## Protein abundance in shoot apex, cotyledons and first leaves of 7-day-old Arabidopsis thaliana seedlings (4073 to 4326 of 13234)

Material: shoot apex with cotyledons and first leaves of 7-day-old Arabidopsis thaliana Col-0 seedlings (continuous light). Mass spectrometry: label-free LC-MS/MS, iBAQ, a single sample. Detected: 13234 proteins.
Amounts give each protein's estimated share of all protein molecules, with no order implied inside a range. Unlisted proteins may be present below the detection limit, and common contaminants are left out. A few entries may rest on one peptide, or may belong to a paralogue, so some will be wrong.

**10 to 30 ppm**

| Gene name | Name |
| --- | --- |
| AAAS | Aladin |
| AAP3 | Amino acid permease 3 |
| ABCB2 | ABC transporter B family member 2 |
| ABCB29 | ABC transporter B family member 29, chloroplastic |
| ABCG7 | ABC transporter G family member 7 |
| ACP3 | Acyl carrier protein 3, chloroplastic |
| ACX2 | Acyl-coenzyme A oxidase 2, peroxisomal |
| ADT1 | Arogenate dehydratase/prephenate dehydratase 1, chloroplastic |
| AHL | 3',5'-bisphosphate nucleotidase AHL |
| AHL14 | AT-hook motif nuclear-localized protein 14 |
| AIG2LC | AIG2-like protein C |
| AKRP | Ankyrin repeat domain-containing protein, chloroplastic |
| APL3 | Glucose-1-phosphate adenylyltransferase large subunit 3, chloroplastic |
| APS3 | ATP-sulfurylase 3, chloroplastic |
| APUM24 | Pumilio homolog 24 |
| At1g14820 | AT1G14820 protein |
| At1g15470 | Serine-threonine kinase receptor-associated protein |
| At1g19110 | Inter-alpha-trypsin inhibitor heavy chain-like protein |
| At1g21630 | Calcium-binding EF hand family protein |
| AT1G25260 |  |
| At1g27030 | 2-oxoadipate dioxygenase/decarboxylase |
| At1g32520 | Uncharacterized protein At1g32520 |
| At1g33170 | Probable methyltransferase PMT18 |
| At1g35340 | ATP-dependent protease La (LON) domain protein |
| At1g48110 | Uncharacterized protein At1g48110 |
| At1g49740 | (thale cress) hypothetical protein |
| At1g53430 | Probable LRR receptor-like serine/threonine-protein kinase At1g53430 |
| At1g59960 | NADP-dependent oxidoreductase domain-containing protein |
| At1g60080 | Ribosomal RNA-processing protein 43 |
| At1g64330 | At1g64330 |
| AT1G64370 |  |
| At1g65220 | W2 domain-containing protein |
| At1g67950 | RRM domain-containing protein |
| At1g68185 | Ubiquitin-like superfamily protein |
| At1g72910 | Disease resistance protein, putative |
| At1g72960 | Protein ROOT HAIR DEFECTIVE 3 homolog 1 |
| At1g75220 | Sugar transporter ERD6-like 6 |
| At1g77540 | Acetyltransferase At1g77540 |
| At1g79390 | (thale cress) hypothetical protein |
| At1g80640 | Probable receptor-like protein kinase At1g80640 |
| At2g15860 | DUF7798 domain-containing protein |
| At2g16710 | Iron-sulfur assembly protein IscA-like 1, mitochondrial |
| At2g18400 | Putative ribosomal protein L6 |
| At2g19870 | rRNA methyltransferase 1, mitochondrial |
| At2g20940 | DUF1279 domain-containing protein |
| At2g24395 | Uncharacterized protein |
| At2g28430 | At2g28430/T1B3.5 |
| At2g30880 | Uncharacterized protein At2g30880 |
| At2g31350 | Hydroxyacylglutathione hydrolase 2, mitochondrial |
| At2g32500 | At2g32500 |
| At2g32650 | At2g32650 |
| At3g01060 | Lysine-tRNA ligase |
| At3g02060 | ATP-dependent DNA helicase At3g02060, chloroplastic |
| At3g04830 | ER membrane protein complex subunit 2 |
| At3g08780 | AT3g08780/F17O14_25 |
| AT3G09980 |  |
| At3g10130 | Heme-binding-like protein At3g10130, chloroplastic |
| At3g13160 | Small ribosomal subunit protein mS79 (rPPR3b) |
| At3g15900 | (thale cress) hypothetical protein |
| At3g16230 | AT3G16230 protein |
| At3g16760 | At3g16760 |
| At3g19340 | Aminopeptidase (DUF3754) |
| At3g24190 | AT3g24190/MUJ8_17 |
| At3g27180 | At3g27180 |
| At3g27500 | Cysteine/Histidine-rich C1 domain family protein |
| At3g28720 | (thale cress) hypothetical protein |
| At3g30841 | Metalloenzyme domain-containing protein |
| At3g46220 | E3 UFM1-protein ligase 1 homolog |
| At3g51660 | LS1-like protein |
| At3g62370 | AT3G62370 protein |
| At4g01290 | Uncharacterized protein At4g01290 |
| At4g09520 | Uncharacterized protein AT4g09520 |
| AT4G14000 |  |
| At4g22300 | Probable carboxylesterase SOBER1-like |
| At4g23530 | ROH1, putative (DUF793) |
| At4g24130 | (thale cress) hypothetical protein |
| At4g24730 | Manganese-dependent ADP-ribose/CDP-alcohol diphosphatase |
| At4g25680 | PPPDE domain-containing protein |
| At4g25730 | Putative rRNA methyltransferase |
| At4g26620 | Sucrase-like protein |
| At4g27680 | 26S proteasome regulatory particle chain RPT6-like protein |
| At4g28450 | DDB1- and CUL4-associated factor 13 |
| At4g29490 | Xaa-Pro dipeptidase |
| AT4G29520 |  |
| AT4G30996 |  |
| At4g33110 | S-adenosyl-L-methionine-dependent methyltransferases superfamily protein |
| At4g33540 | Metallo-beta-lactamase family protein |
| At4g37190 | Protein misato homolog 1 |
| At4g37920 | Uncharacterized protein At4g37920 |
| At4g38040 | AT4G38040 protein |
| At4g38930 | Ubiquitin fusion degradation UFD1 family protein |
| At4g39820 | Uncharacterized protein At4g39820 |
| At5g01390 | J domain-containing protein |
| At5g06770 | Zinc finger CCCH domain-containing protein 52 |
| At5g07860 | HXXXD-type acyl-transferase family protein |
| AT5G08450 |  |
| AT5G11720 |  |
| At5g15880 | At5g15880 |
| At5g16120 | Serine aminopeptidase S33 domain-containing protein |
| AT5G17440 |  |
| At5g19050 | Uncharacterized protein |
| At5g22020 | At5g22020 |
| At5g24060 | Pentatricopeptide repeat (PPR) superfamily protein |
| AT5G35430 |  |
| At5g38840 | FHA domain-containing protein |
| AT5G43100 |  |
| At5g44400 | Berberine bridge enzyme-like 26 |
| At5g49980 | Transport inhibitor response 1-like protein |
| AT5G50350 |  |
| At5g56590 | Glucan endo-1,3-beta-glucosidase 13 |
| At5g58770 | Dehydrodolichyl diphosphate synthase 2 |
| At5g61220 | (thale cress) hypothetical protein |
| AT5G64420 |  |
| At5g67050 | Alpha/beta-Hydrolases superfamily protein |
| ATEXO70D2 |  |
| ATXR2 | Histone-lysine N-methyltransferase ATXR2 |
| AZI1 | pEARLI1-like lipid transfer protein 1 |
| BBD1 | Bifunctional nuclease 1 |
| BGLU16 | Beta-glucosidase 16 |
| BGLU40 | Beta-glucosidase 40 |
| BIG | Auxin transport protein BIG |
| BRIX1-2 | Ribosome biogenesis protein BRX1 homolog 2 |
| BT1 | Adenine nucleotide transporter BT1, chloroplastic/mitochondrial |
| CBSCBSPB4 |  |
| CDKC-2 | Cyclin-dependent kinase C-2 |
| CGL160 | Protein CONSERVED ONLY IN THE GREEN LINEAGE 160, chloroplastic |
| CML12 | Calmodulin-like protein 12 |
| COI1 | Coronatine-insensitive protein 1 |
| CPSF100 | Cleavage and polyadenylation specificity factor subunit 2 |
| CRY1 | Cryptochrome-1 |
| CSN2 | COP9 signalosome complex subunit 2 |
| CSN6B | COP9 signalosome complex subunit 6b |
| CUL3A | Cullin-3A |
| CYP81D1 | Cytochrome P450 81D1 |
| D2HGDH | D-2-hydroxyglutarate dehydrogenase, mitochondrial |
| DDL | FHA domain-containing protein DDL |
| DEK2 | DEK domain-containing chromatin-associated protein 2 |
| DJ1E | DJ-1 protein homolog E |
| EBP2 | Probable rRNA-processing protein EBP2 homolog |
| ECT1 | YTH domain-containing protein ECT1 |
| ELI5 | Phenylacetaldehyde synthase |
| EMB1187 | Probable ethanolamine kinase |
| EMB1687 | Probable ribonuclease P/MRP protein subunit POP5 |
| EMB1796 | Pentatricopeptide repeat-containing protein At3g49240, mitochondrial |
| ERABP1 | Auxin-binding protein 1 |
| ERF1-3 | Eukaryotic peptide chain release factor subunit 1-3 |
| EXLA1 | Expansin-like A1 |
| EXLB1 | Expansin-like B1 |
| FER | Receptor-like protein kinase FERONIA |
| FHY | Bifunctional riboflavin kinase/FMN phosphatase |
| FKBP65 | Peptidyl-prolyl cis-trans isomerase FKBP65 |
| FLA15 | Fasciclin-like arabinogalactan protein 15 |
| FMOGS-OX5 | Flavin-containing monooxygenase FMO GS-OX5 |
| GALT6 | Hydroxyproline O-galactosyltransferase GALT6 |
| GB1 | Guanine nucleotide-binding protein subunit beta |
| GIP1 | GBF-interacting protein 1 |
| GNAT5 | GCN5-related N-acetyltransferase 5, chloroplastic |
| GNL1 | ARF guanine-nucleotide exchange factor GNL1 |
| GNTI | Alpha-1,3-mannosyl-glycoprotein 2-beta-N-acetylglucosaminyltransferase |
| GRF5 | 14-3-3-like protein GF14 upsilon |
| GSTF12 | Glutathione S-transferase F12 |
| HDA15 | Histone deacetylase 15 |
| HHP4 | Heptahelical transmembrane protein 4 |
| HIPL1 | HIPL1 protein |
| HIPP07 | Heavy metal-associated isoprenylated plant protein 7 |
| HISN5A | Imidazoleglycerol-phosphate dehydratase 1, chloroplastic |
| HSP70-4 | Heat shock 70 kDa protein 4 |
| IBR5 | Protein-tyrosine-phosphatase IBR5 |
| LARP1A | La-related protein 1A |
| LFR | Armadillo repeat-containing protein LFR |
| LON2 | Lon protease homolog 2, peroxisomal |
| LSM4 | Sm-like protein LSM4 |
| LTPG23 | Non-specific lipid transfer protein GPI-anchored 23 |
| MCM3 | DNA replication licensing factor MCM3 |
| MOR1 | Protein MOR1 |
| MPK8 | Mitogen-activated protein kinase 8 |
| MRPL11 |  |
| MSRB3 | Peptide methionine sulfoxide reductase B3 |
| NADK2 | NAD kinase 2, chloroplastic |
| NAPRT2 | Nicotinate phosphoribosyltransferase 2 |
| NHD1 | Sodium/proton antiporter 1 |
| NHL1 | NDR1/HIN1-like protein 1 |
| NPF2.10 | Protein NRT1/ PTR FAMILY 2.10 |
| NPF8.1 | Protein NRT1/ PTR FAMILY 8.1 |
| NPSN13 | Novel plant SNARE 13 |
| NUP58 | Nuclear pore complex protein NUP58 |
| OEP21A | Outer envelope pore protein 21A, chloroplastic |
| OS9 | Protein OS-9 homolog |
| P58IPK | DnaJ protein P58IPK homolog |
| PBC2 | Proteasome subunit beta type-3-B |
| PBL11 | Probable serine/threonine-protein kinase PBL11 |
| PDE318 |  |
| PER66 | Peroxidase 66 |
| PGR3 | Pentatricopeptide repeat-containing protein At4g31850, chloroplastic |
| PMD1 | Peroxisomal and mitochondrial division factor 1 |
| PNM1 | Small ribosomal subunit protein mL104 (rPPR9) |
| PRMT14 | Probable histone-arginine methyltransferase 1.4 |
| PRP4 | Proline-rich protein 4 |
| PSD3 | Phosphatidylserine decarboxylase proenzyme 3 |
| PVA21 | Vesicle-associated protein 2-1 |
| QQT2 | GPN-loop GTPase QQT2 |
| RABA5A | Ras-related protein RABA5a |
| RABE1D | Ras-related protein RABE1d |
| RD19C | Probable cysteine protease RD19C |
| RDM16 | Protein RDM16 |
| RGTA1 | Geranylgeranyl transferase type-2 subunit alpha 1 |
| RH52 | DEAD-box ATP-dependent RNA helicase 52 |
| RIBA3 | Monofunctional riboflavin biosynthesis protein RIBA 3, chloroplastic |
| RMD5 | Protein RMD5 homolog |
| RPA3A | Replication protein A 14 kDa subunit A |
| RPP2D | Large ribosomal subunit protein P2w |
| RPS4D | Small ribosomal subunit protein eS4x |
| RRP46 | Exosome complex exonuclease RRP46 homolog |
| RTNLB5 | Reticulon-like protein B5 |
| S40-1 | Protein S40-1 |
| SAE1B-2 |  |
| SBT1.5 | Subtilisin-like protease SBT1.5 |
| SBT2.6 | Subtilisin-like protease SBT2.6 |
| SCAR4 | Protein SCAR4 |
| SCD1 | DENN domain and WD repeat-containing protein SCD1 |
| SCL28 | Serine/arginine-rich SC35-like splicing factor SCL28 |
| SEC23A | Protein transport protein SEC23 A |
| SEC23D | Protein transport protein SEC23 D |
| SEOA | Protein SIEVE ELEMENT OCCLUSION A |
| SETH3 | Probable arabinose 5-phosphate isomerase |
| SH3P1 | SH3 domain-containing protein 1 |
| SH3P3 | SH3 domain-containing protein 3 |
| SIP1-1 | Aquaporin SIP1-1 |
| SLP1 | Shewanella-like protein phosphatase 1 |
| SMC3 | Structural maintenance of chromosomes protein 3 |
| SR | Serine racemase |
| SRK2B | Serine/threonine-protein kinase SRK2B |
| STA1 | Protein STABILIZED1 |
| SUC1 | Sucrose transport protein SUC1 |
| TAF15B | Transcription initiation factor TFIID subunit 15b |
| TBL19 | Protein trichome birefringence-like 19 |
| TCX5 | Protein tesmin/TSO1-like CXC 5 |
| TIM22-3 | Mitochondrial import inner membrane translocase subunit TIM22-3 |
| TK1B | Thymidine kinase b |
| TMK3 | Receptor-like kinase TMK3 |
| TMN4 | Transmembrane 9 superfamily member 4 |
| TOPP8 | Serine/threonine-protein phosphatase PP1 isozyme 8 |
| TPS5 | Alpha,alpha-trehalose-phosphate synthase [UDP-forming] 5 |
| TRS130 | Trafficking protein particle complex II-specific subunit 130 homolog |
| UGT80A2 | Sterol 3-beta-glucosyltransferase UGT80A2 |
| UKL4 | Uridine kinase-like protein 4 |
| VAR3 | Zinc finger protein VAR3, chloroplastic |
| VIP2 | Inositol hexakisphosphate and diphosphoinositol-pentakisphosphate kinase VIP2 |
| VPS51 | Vacuolar protein sorting-associated protein 51 homolog |
| WDR12 | Ribosome biogenesis protein WDR12 homolog |
| XI-K | Myosin-17 |
| XRN3 | 5'-3' exoribonuclease 3 |
| ZFWD2 | Zinc finger CCCH domain-containing protein 63 |
| ZHD5 | Zinc-finger homeodomain protein 5 |